# PE 17:1_18:1

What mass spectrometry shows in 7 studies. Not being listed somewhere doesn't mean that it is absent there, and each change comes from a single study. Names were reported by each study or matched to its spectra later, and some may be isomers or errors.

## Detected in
whole organism (Caenorhabditis elegans) — 1 study
cultured cells (Escherichia coli) — 1 study
alveolar macrophages (Mus musculus) — 1 study
cultured cells (Proteus mirabilis) — 1 study
cultured cells (Pseudomonas aeruginosa) — 1 study

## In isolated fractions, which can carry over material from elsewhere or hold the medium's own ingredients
flight muscle, mitochondria (Drosophila melanogaster) — 1 study
cultured cells, membranes (Escherichia coli) — 1 study